**Metabolites detected in the visceral mass of the freshwater clam Corbicula fluminea**

Asian clams (Corbicula fluminea) were kept for 21 days either in clean water or in water containing 6PPD or its transformation product 6PPD-quinone, the latter at 4, 8 or 16 µg per litre, and their visceral mass was profiled by untargeted reversed-phase liquid chromatography–mass spectrometry. 6PPD-quinone forms when 6PPD, an antioxidant added to vehicle tyres, reacts with ozone. It reaches streams in road runoff and is acutely lethal to some salmonid fish. The names listed here cover control and exposed animals together and carry no amounts.

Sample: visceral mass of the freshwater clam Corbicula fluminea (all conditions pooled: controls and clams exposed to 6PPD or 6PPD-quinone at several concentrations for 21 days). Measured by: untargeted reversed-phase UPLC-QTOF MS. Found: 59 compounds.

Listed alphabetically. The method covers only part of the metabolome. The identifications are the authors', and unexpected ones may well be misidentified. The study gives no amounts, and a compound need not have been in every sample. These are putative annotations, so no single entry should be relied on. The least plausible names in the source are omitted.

  1-Methyladenosine
  2-Oxoglutaric acid
  4'-Phosphopantothenic acid
  Aspartic acid
  beta-Alanine
  Betaine
  CMP
  Cytosine
  dCMP
  Deoxyinosine
  Docosahexaenoic acid
  dTMP
  EPA
  Glucose 6-phosphate
  Glutamic acid
  Gly-Lys
  GMP
  Guanosine
  His-Ser
  Hypoxanthine
  IMP
  LPC 14:0
  LPC 16:0
  LPC 16:1
  LPC 18:0
  LPC 18:1
  LPC 18:2
  LPC 20:4
  LPC 20:5
  LPC 22:4
  LPC 22:5
  LPC 22:6
  LPC O-16:0
  LPC O-18:0
  LPC P-16:0
  LPE 20:5
  LPE 22:4
  LPE 22:5
  LPE O-16:0
  LPI 18:0
  Lysine
  Malic acid
  Maltotriose
  MG 16:0
  MG 18:0
  MG 18:1
  MG 18:2
  Phenylalanine
  Pro-Pro
  Proline
  Pyridoxal 5'-phosphate
  Pyrophosphate
  Sedoheptulose 7-phosphate
  Serine
  Taurine
  UMP
  UTP
  Valine
  Xanthine

Many of the annotated compounds are lysophospholipids, and several carry long polyunsaturated chains such as 20:5, 22:5 and 22:6. The free fatty acids EPA and docosahexaenoic acid are also detected. Taurine and betaine, organic osmolytes widely used by bivalves, appear alongside common amino acids, nucleotides and central carbon intermediates such as glucose 6-phosphate, sedoheptulose 7-phosphate, 2-oxoglutarate and malate.